PI 17:0_20:4

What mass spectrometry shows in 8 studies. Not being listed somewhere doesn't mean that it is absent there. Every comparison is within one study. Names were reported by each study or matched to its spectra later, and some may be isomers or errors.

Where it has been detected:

- blood plasma (Homo sapiens)  2 studies
- liver (Mus musculus)  2 studies
- platelets (Homo sapiens)  1 study
- breast cancer cell lines (Homo sapiens)  1 study
- colon (Macaca fascicularis)  1 study
- heart (Mus musculus)  1 study

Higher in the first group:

- critical vs non-critical COVID-19, in citrate blood plasma from adults: 1.6-fold (n=18)